== Protein abundance in flower pedicels of Arabidopsis thaliana Col-0 [1-510 of 13777] ==

Pedicels, the stalks that attach individual flowers to the inflorescence stem, were dissected from stage 15 flowers of Arabidopsis thaliana Col-0 plants grown under continuous light. Proteins were measured by label-free mass spectrometry. Abundance was estimated from iBAQ values, which approximate molar amounts.

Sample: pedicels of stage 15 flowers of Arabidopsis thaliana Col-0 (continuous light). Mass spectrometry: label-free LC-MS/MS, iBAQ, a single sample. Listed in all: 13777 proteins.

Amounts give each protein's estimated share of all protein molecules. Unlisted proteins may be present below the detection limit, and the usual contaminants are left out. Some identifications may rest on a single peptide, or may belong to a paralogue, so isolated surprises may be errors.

Gene	Protein name	Share (%)
rbcL	Ribulose bisphosphate carboxylase large chain	1.7
RBCS-2B	Ribulose bisphosphate carboxylase small subunit 2B, chloroplastic	1.1
LTP4	Non-specific lipid-transfer protein 4	0.93
LTP3	Non-specific lipid-transfer protein 3	0.65
LTP1	Non-specific lipid-transfer protein 1	0.65
RCA	Ribulose bisphosphate carboxylase/oxygenase activase, chloroplastic	0.61
VSP1	Vegetative storage protein 1	0.6
psbB	Photosystem II CP47 reaction center protein	0.6
TGG2	Myrosinase 2	0.57
atpB	ATP synthase subunit beta, chloroplastic	0.5
At1g07660	Histone H4	0.47
psbA	Photosystem II protein D1	0.44
A1		0.42
TUBB3		0.42
LHCA3	Photosystem I chlorophyll a/b-binding protein 3-1, chloroplastic	0.41
PSBQ1	Oxygen-evolving enhancer protein 3-1, chloroplastic	0.4
TGG1	Myrosinase 1	0.39
LHCB5	Chlorophyll a-b binding protein CP26, chloroplastic	0.38
TUBA4		0.38
RPS17B	Small ribosomal subunit protein eS17y	0.37
psbC	Photosystem II CP43 reaction center protein	0.36
psbH	Photosystem II reaction center protein H	0.34
VHA-c3		0.34
TIP1-2	Aquaporin TIP1-2	0.34
RPS8A	Small ribosomal subunit protein eS8z	0.33
psaC	Photosystem I iron-sulfur center	0.33
LHCB1.1		0.33
MS1	5-methyltetrahydropteroyltriglutamate--homocysteine methyltransferase 1	0.33
DRT112	Plastocyanin major isoform, chloroplastic	0.32
psbD	Photosystem II D2 protein	0.3
APX1	L-ascorbate peroxidase 1, cytosolic	0.3
RPS13B	Small ribosomal subunit protein uS15y	0.29
atpA	ATP synthase subunit alpha, chloroplastic	0.28
PGK1	Phosphoglycerate kinase 1, chloroplastic	0.28
ACT7	Actin-7	0.28
TIP1-1	Aquaporin TIP1-1	0.27
PSBO1	Oxygen-evolving enhancer protein 1-1, chloroplastic	0.27
PSAF	Photosystem I reaction center subunit III, chloroplastic	0.27
PSBP1	Oxygen-evolving enhancer protein 2-1, chloroplastic	0.27
psaD1	Photosystem I reaction center subunit II-1, chloroplastic	0.27
RBCS-1A	Ribulose bisphosphate carboxylase small subunit 1A, chloroplastic	0.27
RPL23AB	Large ribosomal subunit protein uL23y	0.27
TKL-1	Transketolase-1, chloroplastic	0.26
RPL18C	Large ribosomal subunit protein eL18x	0.25
SAHH1	Adenosylhomocysteinase 1	0.25
At1g52740	Probable histone H2A variant 3	0.25
GLP1	Germin-like protein subfamily 3 member 1	0.24
GAPA1	Glyceraldehyde-3-phosphate dehydrogenase GAPA1, chloroplastic	0.24
RPL18AB	Large ribosomal subunit protein eL20y	0.24
At5g08690	ATP synthase subunit beta-2, mitochondrial	0.23
GER3	Germin-like protein subfamily 3 member 3	0.23
GAPC1	Glyceraldehyde-3-phosphate dehydrogenase GAPC1, cytosolic	0.23
GAPB	Glyceraldehyde-3-phosphate dehydrogenase GAPB, chloroplastic	0.23
RPL6B	Large ribosomal subunit protein eL6y	0.23
RPL26A	Large ribosomal subunit protein uL24z	0.23
METK3	S-adenosylmethionine synthase 3	0.22
RPS20A	Small ribosomal subunit protein uS10z/uS10x	0.22
At4g23670	Bet v I/Major latex protein domain-containing protein	0.22
RPS6B	Small ribosomal subunit protein eS6y	0.22
RPL7AB	Large ribosomal subunit protein eL8y	0.22
BGLU18	Beta-D-glucopyranosyl abscisate beta-glucosidase	0.22
petA	Cytochrome f	0.22
PDF2.3	Defensin-like protein 1	0.22
MLP423	MLP-like protein 423	0.22
PDF2.2	Defensin-like protein 2	0.21
At5g07030	Peptidase A1 domain-containing protein	0.21
RPL5A	Large ribosomal subunit protein uL18z	0.21
psaB	Photosystem I P700 chlorophyll a apoprotein A2	0.21
ADK1	Adenosine kinase 1	0.21
DHAR1	Glutathione S-transferase DHAR1, mitochondrial	0.21
RPS4B	Small ribosomal subunit protein eS4y	0.21
FBA2	Fructose-bisphosphate aldolase 2, chloroplastic	0.21
At1g53240	Malate dehydrogenase 1, mitochondrial	0.21
RPL23A	Large ribosomal subunit protein uL14x/uL14z/uL14y	0.21
HSP70-1	Heat shock 70 kDa protein 1	0.2
RPL9B	Large ribosomal subunit protein uL6z/uL6y	0.2
At1g32060	Phosphoribulokinase, chloroplastic	0.2
RPL15A	Large ribosomal subunit protein eL15z	0.2
PSBQ2	Oxygen-evolving enhancer protein 3-2, chloroplastic	0.2
LHCB6		0.2
RPL14B	Large ribosomal subunit protein eL14y	0.2
CYP18-4	Peptidyl-prolyl cis-trans isomerase CYP18-4	0.2
RPL27AB	Large ribosomal subunit protein uL15y	0.19
PSBS	Photosystem II 22 kDa protein, chloroplastic	0.19
RPS9B	Small ribosomal subunit protein uS4z	0.19
At3g62290	AT3G62290 protein	0.19
RPS24B	Small ribosomal subunit protein eS24y	0.19
ENO2	Bifunctional enolase 2/transcriptional activator	0.19
GDCST	Aminomethyltransferase, mitochondrial	0.19
PRXIIB	Peroxiredoxin-2B	0.19
LOS1	Elongation factor 2	0.18
psaA	Photosystem I P700 chlorophyll a apoprotein A1	0.18
RPL30C	Large ribosomal subunit protein eL30x	0.18
RPL35A	Large ribosomal subunit protein uL29z	0.18
PSAN	Photosystem I reaction center subunit N, chloroplastic	0.18
RPL32A	Large ribosomal subunit protein eL32z	0.18
RPS14C	Small ribosomal subunit protein uS11x	0.18
BCA2	Beta carbonic anhydrase 2, chloroplastic	0.18
CSP41B	Chloroplast stem-loop binding protein of 41 kDa b, chloroplastic	0.18
DGR2	Protein DUF642 L-GALACTONO-1,4-LACTONE-RESPONSIVE GENE 2	0.18
TUFA	Elongation factor Tu, chloroplastic	0.17
SHM1	Serine hydroxymethyltransferase 1, mitochondrial	0.17
RPS18A	Small ribosomal subunit protein uS13z/uS13y/uS13x	0.17
CYP19-1	Peptidyl-prolyl cis-trans isomerase CYP19-1	0.17
GLO1	Glycolate oxidase 1	0.17
LHCB4.2	Chlorophyll a-b binding protein CP29.2, chloroplastic	0.17
CPN60A1	Chaperonin 60 subunit alpha 1, chloroplastic	0.17
RPL8C	Large ribosomal subunit protein uL2x	0.16
rps4	Small ribosomal subunit protein uS4c	0.16
PSAL	Photosystem I reaction center subunit XI, chloroplastic	0.16
RPSaA	Small ribosomal subunit protein uS2z	0.16
GLDP1	Glycine dehydrogenase (decarboxylating) 1, mitochondrial	0.16
RPS30A	Small ribosomal subunit protein eS30z/eS30y/eS30x	0.16
RPL27B	Large ribosomal subunit protein eL27y	0.16
ACT2	Actin-2	0.16
RPL13B	Large ribosomal subunit protein eL13z	0.16
TCTP1	Translationally-controlled tumor protein 1	0.15
SBT3.13	Subtilisin-like protease SBT3.13	0.15
CYP18-3	Peptidyl-prolyl cis-trans isomerase CYP18-3	0.15
GLN2	Glutamine synthetase, chloroplastic/mitochondrial	0.15
RPL28A	Large ribosomal subunit protein eL28z	0.15
RPS11A	Small ribosomal subunit protein uS17z	0.14
atpF	ATP synthase subunit b, chloroplastic	0.14
CPN60B1	Chaperonin 60 subunit beta 1, chloroplastic	0.14
RPL7B	Large ribosomal subunit protein uL30y	0.14
petC	Cytochrome b6-f complex iron-sulfur subunit, chloroplastic	0.14
CAD9	Probable cinnamyl alcohol dehydrogenase 9	0.14
At3g20820	Leucine-rich repeat-containing N-terminal plant-type domain-containing protein	0.14
MDH1	Malate dehydrogenase 1, cytoplasmic	0.14
RPS27AB	Ubiquitin-ribosomal protein eS31y fusion protein	0.14
RPS10C	Small ribosomal subunit protein eS10x	0.13
psbE	Cytochrome b559 subunit alpha	0.13
RPS26B	Small ribosomal subunit protein eS26z	0.13
ELF5A-2	Eukaryotic translation initiation factor 5A-2	0.13
CPN20	20 kDa chaperonin, chloroplastic	0.13
CYP20-3	Peptidyl-prolyl cis-trans isomerase CYP20-3, chloroplastic	0.13
CTIMC	Triosephosphate isomerase, cytosolic	0.13
JAL35	Jacalin-related lectin 35	0.13
At5g19510	Elongation factor 1-beta 2	0.13
At2g07698	ATP synthase subunit alpha, mitochondrial	0.13
petB	Cytochrome b6	0.13
RPL11B	Large ribosomal subunit protein uL5y/uL5x/uL5w	0.13
RPP2A	Large ribosomal subunit protein P2z	0.13
LFNR1	Ferredoxin--NADP reductase, leaf isozyme 1, chloroplastic	0.13
BAS1	2-Cys peroxiredoxin BAS1, chloroplastic	0.13
ADH2	Alcohol dehydrogenase class-3	0.13
RUB1	Ubiquitin-NEDD8-like protein RUB1	0.13
RPL4D	Large ribosomal subunit protein uL4y	0.13
At3g55800	Sedoheptulose-1,7-bisphosphatase, chloroplastic	0.13
LHCB3	Chlorophyll a-b binding protein 3, chloroplastic	0.13
CLPC1	Chaperone protein ClpC1, chloroplastic	0.13
RPL17B	Large ribosomal subunit protein uL22y	0.13
PIP2-7	Aquaporin PIP2-7	0.12
HSP90-2	Heat shock protein 90-2	0.12
RPS16A	Small ribosomal subunit protein uS9z	0.12
PSAK	Photosystem I reaction center subunit psaK, chloroplastic	0.12
VDAC1	Mitochondrial outer membrane protein porin 1	0.12
GGAT1	Glutamate--glyoxylate aminotransferase 1	0.12
RPS23B	Small ribosomal subunit protein uS12y	0.12
LHCA1	Chlorophyll a-b binding protein 6, chloroplastic	0.12
At5g22580	Stress-response A/B barrel domain-containing protein At5g22580	0.12
FLA8	Fasciclin-like arabinogalactan protein 8	0.12
H2B	Histone H2B.6	0.12
METK4	S-adenosylmethionine synthase 4	0.12
At1g09310	T31J12.3 protein	0.12
At1g29670	GDSL esterase/lipase At1g29670	0.12
RBCS-1B	Ribulose bisphosphate carboxylase small subunit 1B, chloroplastic	0.12
RPL21A	Large ribosomal subunit protein eL21z/eL21y	0.12
ARP1	Large ribosomal subunit protein uL3z	0.12
RPS2C	Small ribosomal subunit protein uS5x	0.12
AAC1	ADP,ATP carrier protein 1, mitochondrial	0.12
PGLP1A		0.12
HTR2	Histone H3.1	0.12
ERD14	Dehydrin ERD14	0.11
CP12-1	Calvin cycle protein CP12-1, chloroplastic	0.11
PIP1-2	Aquaporin PIP1-2	0.11
RPS7C	Small ribosomal subunit protein eS7x	0.11
At3g47070	Uncharacterized protein At3g47070	0.11
At2g28790	Pathogenesis-related thaumatin superfamily protein	0.11
rpl16	Large ribosomal subunit protein uL16c	0.11
SHM4	Serine hydroxymethyltransferase 4	0.11
CAT2	Catalase-2	0.11
RPL36C	Large ribosomal subunit protein eL36x	0.11
At1g30230	Elongation factor 1-delta 1	0.11
RPL37AC	Large ribosomal subunit protein eL43y	0.11
PSAH1	Photosystem I reaction center subunit VI-1, chloroplastic	0.11
At1g57720	Probable elongation factor 1-gamma 2	0.11
At5g02160	(thale cress) hypothetical protein	0.1
VHA-G1	V-type proton ATPase subunit G1	0.1
RPP2C	Large ribosomal subunit protein P2x	0.1
RACK1A	Small ribosomal subunit protein RACK1z	0.1
CCaP2	Cytosolic calcium-binding protein 2	0.1
RPL10C	Large ribosomal subunit protein uL16x	0.1
BIP2	Heat shock 70 kDa protein BIP2	0.1
VHA-B1	V-type proton ATPase subunit B1	0.1
TIM	Triosephosphate isomerase, chloroplastic	0.1
CFBP1	Fructose-1,6-bisphosphatase 1, chloroplastic	0.099
CP31A	31 kDa ribonucleoprotein, chloroplastic	0.099
HPR	Glycerate dehydrogenase HPR, peroxisomal	0.098
RPL10AA	Large ribosomal subunit protein uL1z	0.098
PSAE1	Photosystem I reaction center subunit IV A, chloroplastic	0.098
RPP0B	Large ribosomal subunit protein uL10y	0.097
RPS28A	Small ribosomal subunit protein eS28z/eS28y	0.097
AGP31	Non-classical arabinogalactan protein 31	0.096
CSD2	Superoxide dismutase [Cu-Zn] 2, chloroplastic	0.096
AGT1	Serine--glyoxylate aminotransferase	0.095
VHA-A	V-type proton ATPase catalytic subunit A	0.095
psbF	Cytochrome b559 subunit beta	0.094
RPS24A	Small ribosomal subunit protein eS24z	0.093
RBG7	Glycine-rich RNA-binding protein 7	0.093
CAT3	Catalase-3	0.093
RPL12B	Large ribosomal subunit protein uL11y	0.092
RPP3B	Large ribosomal subunit protein P3y	0.092
CSD1	Superoxide dismutase [Cu-Zn] 1	0.092
RPS5A	Small ribosomal subunit protein uS7z	0.091
At3g52300	ATP synthase subunit d, mitochondrial	0.09
RPS3B	Small ribosomal subunit protein uS3y	0.09
GRF4	14-3-3-like protein GF14 phi	0.09
FLR1	Leucine-rich repeat protein FLOR 1	0.09
FBA8	Fructose-bisphosphate aldolase 8, cytosolic	0.09
VHA-E1	V-type proton ATPase subunit E1	0.09
UGD2	UDP-glucose 6-dehydrogenase 2	0.089
RAN1	GTP-binding nuclear protein Ran-1	0.088
ACO2	1-aminocyclopropane-1-carboxylate oxidase 2	0.088
VDAC3	Mitochondrial outer membrane protein porin 3	0.088
RPL34C	Large ribosomal subunit protein eL34x	0.088
CSP41A	Chloroplast stem-loop binding protein of 41 kDa a, chloroplastic	0.088
LHCA4	Chlorophyll a-b binding protein 4, chloroplastic	0.088
RTNLB1	Reticulon-like protein B1	0.087
At3g08030	Uncharacterized protein At3g08030	0.087
BAM5	Beta-amylase 5	0.087
PGK3	Phosphoglycerate kinase 3, cytosolic	0.087
CHLP	Geranylgeranyl diphosphate reductase, chloroplastic	0.087
At3g15360	Thioredoxin M4, chloroplastic	0.086
HSP70-6	Heat shock 70 kDa protein 6, chloroplastic	0.086
RPL9	Large ribosomal subunit protein bL9c	0.085
RPS15AA	Small ribosomal subunit protein uS8z/uS8w	0.084
CAS	Calcium sensing receptor, chloroplastic	0.084
TRX3	Thioredoxin H3	0.083
IPS1	Inositol-3-phosphate synthase isozyme 1	0.083
GLX1	Lactoylglutathione lyase GLX1	0.082
RPL24	Large ribosomal subunit protein uL24c	0.082
RPL30B	Large ribosomal subunit protein eL30y	0.082
MSD1	Superoxide dismutase [Mn] 1, mitochondrial	0.082
rpl2-A	Large ribosomal subunit protein uL2cz/uL2cy	0.081
RPL1	Large ribosomal subunit protein uL1c	0.081
XTH4	Xyloglucan endotransglucosylase/hydrolase protein 4	0.081
RPS25B	Small ribosomal subunit protein eS25y	0.081
COR15B	Protein COLD-REGULATED 15B, chloroplastic	0.08
RPS3AB	Small ribosomal subunit protein eS1y	0.08
RPL6	Large ribosomal subunit protein uL6c	0.08
At2g21870	Probable ATP synthase 24 kDa subunit, mitochondrial	0.079
HIRD11	Dehydrin HIRD11	0.079
rps3	Small ribosomal subunit protein uS3c	0.077
SAM2	S-adenosylmethionine synthase 2	0.077
ALDH3F1	Aldehyde dehydrogenase family 3 member F1	0.077
GSA2	Glutamate-1-semialdehyde 2,1-aminomutase 2, chloroplastic	0.077
NIT1	Nitrilase 1	0.077
LHB1B2		0.077
MPT3	Mitochondrial phosphate carrier protein 3, mitochondrial	0.077
PIP1-3	Aquaporin PIP1-3	0.077
RPS16-1	Small ribosomal subunit protein bS16cy	0.077
rpl14	Large ribosomal subunit protein uL14c	0.077
PLDALPHA1	Phospholipase D alpha 1	0.076
PRXQ	Peroxiredoxin Q, chloroplastic	0.075
UXS3	UDP-glucuronic acid decarboxylase 3	0.075
RPL3A	Large ribosomal subunit protein uL3c	0.075
rps11	Small ribosomal subunit protein uS11c	0.075
ATPC1	ATP synthase gamma chain 1, chloroplastic	0.074
AT1G51400		0.074
RPS20	Small ribosomal subunit protein bS20c	0.073
GDH3	Glycine cleavage system H protein 3, mitochondrial	0.073
TRXM2	Thioredoxin M2, chloroplastic	0.073
PRXIIE	Peroxiredoxin-2E, chloroplastic	0.073
VSP2	Vegetative storage protein 2	0.073
UBC10	Ubiquitin-conjugating enzyme E2 10	0.073
PMDH2	Malate dehydrogenase 2, peroxisomal	0.073
LHCB4.1	Chlorophyll a-b binding protein CP29.1, chloroplastic	0.072
VDAC2	Mitochondrial outer membrane protein porin 2	0.072
RPL13AA	Large ribosomal subunit protein uL13z	0.072
NDK1	Nucleoside diphosphate kinase 1	0.071
OEP161	Outer envelope pore protein 16-1, chloroplastic	0.07
LPD1	Dihydrolipoyl dehydrogenase 1, mitochondrial	0.07
RPL38A	Large ribosomal subunit protein eL38z/eL38y	0.07
JAL23	Jacalin-related lectin 23	0.07
LHCB2.2	Chlorophyll a-b binding protein 2.2, chloroplastic	0.07
GRF10	14-3-3-like protein GF14 epsilon	0.07
MTHFR1	Methylenetetrahydrofolate reductase (NADH) 1	0.069
CPN10	10 kDa chaperonin, mitochondrial	0.069
RPL12C	Large ribosomal subunit protein bL12cx	0.069
FTSH2	ATP-dependent zinc metalloprotease FTSH 2, chloroplastic	0.068
At3g12390	Nascent polypeptide-associated complex subunit alpha-like protein 1	0.068
GLU1	Ferredoxin-dependent glutamate synthase 1, chloroplastic/mitochondrial	0.068
CRT2	Calreticulin-2	0.068
RPS13	Small ribosomal subunit protein uS13c	0.068
CML13	Probable calcium-binding protein CML13	0.068
At4g32260	ATPase b'-subunit	0.068
EIF4A1	Eukaryotic initiation factor 4A-1	0.067
atpE	ATP synthase epsilon chain, chloroplastic	0.067
rps14	Small ribosomal subunit protein uS14c	0.067
CICDH	Cytosolic isocitrate dehydrogenase [NADP]	0.066
At3g07230	Wound-induced basic protein	0.066
At1g13930	Nodulin-related protein 2	0.066
GSTF9	Glutathione S-transferase F9	0.066
RPL11	Large ribosomal subunit protein uL11c	0.065
BCA1	Beta carbonic anhydrase 1, chloroplastic	0.065
PRF1	Profilin-1	0.065
AVP1	Pyrophosphate-energized vacuolar membrane proton pump 1	0.065
RPL4	Large ribosomal subunit protein uL4c	0.065
RGP2	UDP-arabinopyranose mutase 2	0.065
ALDH11A3	NADP-dependent glyceraldehyde-3-phosphate dehydrogenase	0.064
ECR	Very-long-chain enoyl-CoA reductase	0.064
RPS11C	Small ribosomal subunit protein uS17x	0.064
RPL5	Large ribosomal subunit protein uL5c	0.063
PSBT	Photosystem II 5 kDa protein, chloroplastic	0.063
At2g10940	At2g10940/F15K19.1	0.063
RPL6A	Large ribosomal subunit protein eL6z	0.063
RPE	Ribulose-5-phosphate-3-epimerase, chloroplastic	0.062
RPS17	Small ribosomal subunit protein uS17c	0.062
At5g47030	ATP synthase subunit delta', mitochondrial	0.061
TPT	Triose phosphate/phosphate translocator TPT, chloroplastic	0.061
CDC48A	Cell division control protein 48 homolog A	0.061
RPL31	Large ribosomal subunit protein bL31c	0.061
At3g54400	Peptidase A1 domain-containing protein	0.06
RPL13	Large ribosomal subunit protein uL13c	0.06
MLP328	MLP-like protein 328	0.06
RPL22B	Large ribosomal subunit protein eL22z	0.06
FER4	Ferritin-4, chloroplastic	0.06
PPA6	Soluble inorganic pyrophosphatase 6, chloroplastic	0.06
At5g12940	Leucine-rich repeat-containing N-terminal plant-type domain-containing protein	0.06
RPL36A	Large ribosomal subunit protein eL36z	0.06
TUBB6	Tubulin beta-6 chain	0.06
P23-1	Co-chaperone protein p23-1	0.06
MPPalpha1	Probable mitochondrial-processing peptidase subunit alpha-1, mitochondrial	0.06
At1g51650	ATP synthase subunit epsilon, mitochondrial	0.059
CUT1	3-ketoacyl-CoA synthase 6	0.059
ATTI6	Defensin-like protein 197	0.059
STIC2	Nucleoid-associated protein At2g24020, chloroplastic	0.059
TUBA3		0.058
GASA4	Gibberellin-regulated protein 4	0.058
AT5G62350		0.058
RPI3	Probable ribose-5-phosphate isomerase 3, chloroplastic	0.058
THF1	Protein THYLAKOID FORMATION 1, chloroplastic	0.058
HSP90-7	Endoplasmin homolog	0.058
ANN1	Annexin D1	0.058
FKBP12	Peptidyl-prolyl cis-trans isomerase FKBP12	0.057
RPS19A	Small ribosomal subunit protein eS19z	0.057
UGP1	UTP--glucose-1-phosphate uridylyltransferase 1	0.057
PDIL2-1	Protein disulfide-isomerase like 2-1	0.057
MDAR1	Monodehydroascorbate reductase 1, peroxisomal	0.057
RPS15A	Small ribosomal subunit protein uS19u	0.057
RPS27B	Small ribosomal subunit protein eS27y	0.057
RPL8A	Large ribosomal subunit protein uL2z	0.057
OMT1	Flavone 3'-O-methyltransferase 1	0.057
At5g11200	RNA helicase	0.057
At5g20950	Beta-D-glucan exohydrolase-like protein	0.057
KCR1	Very-long-chain 3-oxoacyl-CoA reductase 1	0.056
PDIL1-1	Protein disulfide isomerase-like 1-1	0.056
LAP1	Leucine aminopeptidase 1	0.056
CNX1	Calnexin homolog 1	0.056
AED3	Aspartyl protease AED3	0.056
CBSX3	CBS domain-containing protein CBSX3, mitochondrial	0.055
GAMMACA2	Gamma carbonic anhydrase 2, mitochondrial	0.055
DTC	Mitochondrial dicarboxylate/tricarboxylate transporter DTC	0.055
FBA5	Fructose-bisphosphate aldolase 5, cytosolic	0.054
LTPG1	Non-specific lipid transfer protein GPI-anchored 1	0.054
At5g24165	(thale cress) hypothetical protein	0.054
RPS7A	Small ribosomal subunit protein eS7z	0.054
ACR11	ACT domain-containing protein ACR11	0.054
THI1	Thiamine thiazole synthase, chloroplastic	0.054
AT5G08060		0.054
XYL1	Alpha-xylosidase 1	0.054
At5g14910	AT5g14910/F2G14_30	0.054
LFNR2	Ferredoxin--NADP reductase, leaf isozyme 2, chloroplastic	0.054
FTSH1	ATP-dependent zinc metalloprotease FTSH 1, chloroplastic	0.053
GLN1-3	Glutamine synthetase cytosolic isozyme 1-3	0.053
RPS1	Small ribosomal subunit protein bS1c	0.053
At5g38980	At5g38980	0.053
PRF2	Profilin-2	0.053
PSB27-1	Photosystem II repair protein PSB27-H1, chloroplastic	0.053
FBA1	Fructose-bisphosphate aldolase 1, chloroplastic	0.053
ASP5	Aspartate aminotransferase, chloroplastic	0.053
CER2	Protein ECERIFERUM 2	0.053
CP29B	RNA-binding protein CP29B, chloroplastic	0.053
MPPbeta	Probable mitochondrial-processing peptidase subunit beta, mitochondrial	0.053
PORC	Protochlorophyllide reductase C, chloroplastic	0.052
At5g52840	Probable NADH dehydrogenase [ubiquinone] 1 alpha subcomplex subunit 5, mitochondrial	0.052
CYTC-1	Cytochrome c-1	0.052
RPS9	Small ribosomal subunit protein uS9c	0.052
GAD2	Glutamate decarboxylase 2	0.052
RPS10B	Small ribosomal subunit protein eS10y	0.052
rps5	Small ribosomal subunit protein uS5c	0.052
At2g37660	Uncharacterized protein At2g37660, chloroplastic	0.051
RIDA	Reactive Intermediate Deaminase A, chloroplastic	0.051
At3g17020	AT3g17020/K14A17_14	0.051
ATPD	ATP synthase subunit delta, chloroplastic	0.051
ACLB-2	ATP-citrate synthase beta chain protein 2	0.051
ACBP6	Acyl-CoA-binding domain-containing protein 6	0.051
OASA1	Cysteine synthase 1	0.05
rps7-A	Small ribosomal subunit protein uS7cz/uS7cy	0.05
FLA7	Fasciclin-like arabinogalactan protein 7	0.05
CP12-2	Calvin cycle protein CP12-2, chloroplastic	0.05
PED1	3-ketoacyl-CoA thiolase 2, peroxisomal	0.05
RPL28C	Large ribosomal subunit protein eL28y	0.05
RPS25E	Small ribosomal subunit protein eS25w	0.05
OASB	Cysteine synthase, chloroplastic/chromoplastic	0.05
RPL10	Large ribosomal subunit protein uL10c	0.05
RPL15	Large ribosomal subunit protein uL15c	0.05
YchF1	Obg-like ATPase 1	0.049
CYFBP	Fructose-1,6-bisphosphatase, cytosolic	0.049
At5g06290	2-Cys peroxiredoxin BAS1-like, chloroplastic	0.049
At3g58610	Ketol-acid reductoisomerase, chloroplastic	0.048
AHA1	ATPase 1, plasma membrane-type	0.048
ATOZI1		0.048
At5g58330	Malate dehydrogenase [NADP], chloroplastic	0.048
RD21A	Cysteine proteinase RD21A	0.048
SAM1	S-adenosylmethionine synthase 1	0.048
CPEFG	Elongation factor G, chloroplastic	0.048
RPL29	Large ribosomal subunit protein uL29c	0.048
NEET	CDGSH iron-sulfur domain-containing protein NEET	0.048
PSRP2	Small ribosomal subunit protein cS22	0.047
HEMC	Porphobilinogen deaminase, chloroplastic	0.047
KAS1	3-oxoacyl-[acyl-carrier-protein] synthase I, chloroplastic	0.047
PETs	Polyprotein of EF-Ts, chloroplastic	0.047
At5g08530	NADH dehydrogenase [ubiquinone] flavoprotein 1, mitochondrial	0.047
At1g54690	Probable histone H2AXb	0.047
F-ATMBP	Myrosinase-binding protein 2	0.047
SUMO1	Small ubiquitin-related modifier 1	0.047
LACS1	Long chain acyl-CoA synthetase 1	0.046
TUBB4	Tubulin beta-4 chain	0.046
ENODL19	Early nodulin-like protein 19	0.046
TIL	Temperature-induced lipocalin-1	0.046
ALDH2B4	Aldehyde dehydrogenase family 2 member B4, mitochondrial	0.046
PAB1	Proteasome subunit alpha type-2-A	0.046
CSD3	Superoxide dismutase [Cu-Zn] 3	0.046
PLAT1	PLAT domain-containing protein 1	0.046
PTAC16	Protein PLASTID TRANSCRIPTIONALLY ACTIVE 16, chloroplastic	0.046
DAP	LL-diaminopimelate aminotransferase, chloroplastic	0.046
STR4	Rhodanese-like domain-containing protein 4, chloroplastic	0.045
YMF19	ATP synthase protein YMF19	0.045
GRXC2	Glutaredoxin-C2	0.045
MLP28	MLP-like protein 28	0.045
AIR12	Auxin-induced in root cultures protein 12	0.045
CPX1	Coproporphyrinogen-III oxidase 1, chloroplastic	0.045
UMK3	UMP-CMP kinase 3	0.045
At1g75280	Isoflavone reductase homolog P3	0.045
APX3	L-ascorbate peroxidase 3	0.044
RPL7C	Large ribosomal subunit protein uL30x	0.044
At1g73230	Nascent polypeptide-associated complex subunit beta	0.044
BTF3	Basic transcription factor 3	0.044
At1g23190	Probable phosphoglucomutase, cytoplasmic 1	0.044
KIN2	Stress-induced protein KIN2	0.044
THFS	Formate--tetrahydrofolate ligase	0.044
SPR1	Protein SPIRAL1	0.044
CPN60	Chaperonin CPN60, mitochondrial	0.044
rps18	Small ribosomal subunit protein bS18c	0.044
APF2	Aspartyl protease family protein 2	0.044
PIP2-1	Aquaporin PIP2-1	0.044
At3g47520	Malate dehydrogenase, chloroplastic	0.044
At5g13450	ATP synthase subunit O, mitochondrial	0.044
At3g48140	(thale cress) hypothetical protein	0.044
EXPA6	Expansin-A6	0.044
RPS28C	Small ribosomal subunit protein eS28x	0.043
RPL35B	Large ribosomal subunit protein uL29y	0.043
EXPA5	Expansin-A5	0.043
At4g10480	Nascent polypeptide-associated complex subunit alpha-like protein 4	0.043
At4g00585	Transmembrane protein	0.043
BGLU23	Beta-glucosidase 23	0.043
BOU	Mitochondrial carnitine/acylcarnitine carrier-like protein	0.043
At5g13850	Nascent polypeptide-associated complex subunit alpha-like protein 3	0.043
ATPC	ATP synthase subunit gamma, mitochondrial	0.043
SMD1B	Small nuclear ribonucleoprotein SmD1b	0.043
RPL34B	Large ribosomal subunit protein eL34y	0.043
At1g68590	Small ribosomal subunit protein cS23z	0.043
GLN1-2	Glutamine synthetase cytosolic isozyme 1-2	0.042
FQR1	NAD(P)H dehydrogenase (quinone) FQR1	0.042
HSP90-5	Heat shock protein 90-5, chloroplastic	0.042
CHC2	Clathrin heavy chain 2	0.042
PDX13	Pyridoxal 5'-phosphate synthase subunit PDX1.3	0.042
ACO3	Aconitate hydratase 3, mitochondrial	0.042
At5g08300	Succinate--CoA ligase [ADP-forming] subunit alpha-1, mitochondrial	0.042
PORB	Protochlorophyllide reductase B, chloroplastic	0.041
At5g24490	30S ribosomal protein	0.041
RPL27C	Large ribosomal subunit protein eL27x	0.041
AOR	NADPH-dependent alkenal/one oxidoreductase, chloroplastic	0.041
CBR1	NADH--cytochrome b5 reductase 1	0.041
RRF	Ribosome-recycling factor, chloroplastic	0.041
LRX3	Leucine-rich repeat extensin-like protein 3	0.041
COX6B-1	Cytochrome c oxidase subunit 6b-1	0.041
RPS14A	Small ribosomal subunit protein uS11z	0.041
At1g03680	Thioredoxin M1, chloroplastic	0.041
CYP96A15	Alkane hydroxylase MAH1	0.041
CYP20-1	Peptidyl-prolyl cis-trans isomerase CYP20-1	0.041
At1g54780	UPF0603 protein At1g54780, chloroplastic	0.041
CHLI2	Magnesium-chelatase subunit ChlI-2, chloroplastic	0.041
petD	Cytochrome b6-f complex subunit 4	0.04
NTF2A	Nuclear transport factor 2A	0.04
HSP70-14	Heat shock 70 kDa protein 14	0.04
LTPG6	Non-specific lipid transfer protein GPI-anchored 6	0.04
RPL21	Large ribosomal subunit protein bL21c	0.04
RPL19A	Large ribosomal subunit protein eL19x	0.04
FER1	Ferritin-1, chloroplastic	0.04
ADF3	Actin-depolymerizing factor 3	0.04
GSTU19	Glutathione S-transferase U19	0.04
At1g12570	At1g12570	0.04
HEME2	Uroporphyrinogen decarboxylase 2, chloroplastic	0.04
PSB28	Photosystem II reaction center PSB28 protein, chloroplastic	0.04
RPL13AB	Large ribosomal subunit protein uL13y	0.039
RPL4A	Large ribosomal subunit protein uL4z	0.039
VTE3	2-methyl-6-phytyl-1,4-hydroquinone methyltransferase, chloroplastic	0.039

Rubisco subunits and many photosystem proteins lead the list, which shows that the pedicel is a green, photosynthetic organ. Non-specific lipid-transfer proteins LTP1, LTP3 and LTP4 are also highly ranked; these are typical of the epidermis and cuticle. The myrosinases TGG1 and TGG2, which act in glucosinolate defence, and vegetative storage protein VSP1 also rank high.